== Kidney metabolite changes after unilateral ureteral obstruction in proximal tubule Insig1 knockout mice ==

In these male C57BL/6J mice, Insig1 was deleted in proximal tubule cells using Kap-Cre. Insig1 is an ER membrane protein that keeps SREBP transcription factors inactive. The left ureter was permanently ligated to cause obstructive injury and fibrosis, and obstructed kidneys were compared with sham-operated kidneys from knockout mice after 14 days.

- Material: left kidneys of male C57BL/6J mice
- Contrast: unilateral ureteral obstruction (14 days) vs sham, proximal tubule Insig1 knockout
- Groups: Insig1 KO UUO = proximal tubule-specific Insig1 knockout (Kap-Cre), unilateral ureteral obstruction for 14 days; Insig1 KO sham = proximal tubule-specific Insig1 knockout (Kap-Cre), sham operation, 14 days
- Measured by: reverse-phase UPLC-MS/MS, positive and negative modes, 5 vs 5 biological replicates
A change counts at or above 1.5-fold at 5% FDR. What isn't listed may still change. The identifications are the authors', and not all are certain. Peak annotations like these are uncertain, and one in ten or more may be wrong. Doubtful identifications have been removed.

Of 83 compounds tested, 21 were higher and 14 lower in “Insig1 KO UUO” than in “Insig1 KO sham”.

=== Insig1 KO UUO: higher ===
Glycerophosphocholine: 32×, 5/5 agree; Xanthurenic acid: 25×, 5/5 agree; 1-Methylnicotinamide: 11×, 5/5 agree; Hypoxanthine: 9.1×, 5/5 agree; Kynurenic acid: 8.7×, 5/5 agree; N-Acetylputrescine: 8.4×, 5/5 agree; Docosapentaenoic acid: 8×, 5/5 agree; Phenylacetylglutamine: 5.9×, 5/5 agree; Fumaric acid: 3.5×, 5/5 agree; Thiamine: 2.9×, 5/5 agree; Phosphoethanolamine: 2.5×, 5/5 agree.
5-Hydroxyindoleacetic acid: 2.3×, 5/5 agree; Corticosterone: 2.1×, 5/5 agree; Methylimidazoleacetic acid: 2×, 5/5 agree; 4-Guanidinobutanoic acid: 1.8×, 5/5 agree; Glucuronic acid: 1.7×, 5/5 agree; Adenosine: 1.6×, 5/5 agree; Uric acid: 1.6×, 5/5 agree; Citrulline: 1.6×, 5/5 agree; Sphingosine: 1.5×, 5/5 agree; Dimethylglycine: 1.5×, 5/5 agree.

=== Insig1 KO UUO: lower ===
Nicotinamide riboside: 24×, 5/5 agree; NMN: 19×, 5/5 agree; Cystine: 17×, 5/5 agree; NAD+: 7.6×, 5/5 agree; UMP: 5.5×, 5/5 agree; Ornithine: 3.6×, 5/5 agree; Guanidoacetic acid: 3.5×, 5/5 agree; Asparagine: 2.9×, 5/5 agree.
Succinic acid: 2.9×, 5/5 agree; Aspartic acid: 2.6×, 5/5 agree; FAD: 1.9×, 5/5 agree; Serine: 1.6×, 5/5 agree; Lysine: 1.6×, 5/5 agree; Threonine: 1.5×, 5/5 agree.

The NAD+ pathway falls sharply: nicotinamide riboside is 24.3-fold lower, NMN 18.7-fold and NAD+ 7.6-fold, while 1-methylnicotinamide rises. Glycerophosphocholine and xanthurenic acid show the largest increases. Both groups are knockouts, so this comparison shows the response to obstruction rather than the effect of losing Insig1, and whole obstructed kidneys also differ in cell composition.